TG 16:1_36:2

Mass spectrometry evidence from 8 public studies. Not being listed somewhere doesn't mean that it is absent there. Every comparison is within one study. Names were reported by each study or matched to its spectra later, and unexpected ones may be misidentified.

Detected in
• N/TERT-1 cells (Homo sapiens): 1 study
• 786-O xenograft tumor (Homo sapiens with Mus musculus): 1 study
• blood serum (Homo sapiens): 1 study
• blood plasma (Homo sapiens): 1 study
• breast cancer cell lines (Homo sapiens): 1 study
• EO771 cells (Mus musculus): 1 study
• blubber (Tursiops truncatus): 1 study

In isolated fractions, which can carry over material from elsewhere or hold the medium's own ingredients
• BV-2 cells, culture medium (Mus musculus): 1 study

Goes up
• EDTA blood plasma of adults | 6 months after COVID-19 hospitalization vs healthy controls | 1.6x (n=28)
• mouse EO771 breast cancer cells | palmitoleic acid (5 µM, 2 days) vs DMSO | 25x (n=3)